Nicotine

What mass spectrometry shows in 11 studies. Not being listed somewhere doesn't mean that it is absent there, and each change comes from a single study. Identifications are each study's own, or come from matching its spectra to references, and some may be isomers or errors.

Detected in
urine (Homo sapiens); 2 studies
leaf (Nicotiana tabacum); 2 studies
blood serum (Homo sapiens); 1 study
leaf (Nicotiana attenuata); 1 study
leaf (Nicotiana benthamiana); 1 study
leaf (Nicotiana tabacum with Bacillus velezensis); 1 study
root (Nicotiana tabacum); 1 study
rhizosphere soil (microbial community with Nicotiana tabacum with Glycine max); 1 study

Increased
serum of Sprague-Dawley rats | cigarette smoke exposure vs no exposure, 4 weeks | 1.8× (n=10)
leaves of Nicotiana attenuata inbred line plants | simulated herbivory (wounding + M. sexta oral secretions, 72 h) vs unelicited 0 h | 1.6× (n=5)
urine of Sprague-Dawley rats | cigarette smoke exposure vs none, 9 weeks | 3.6× (n=10)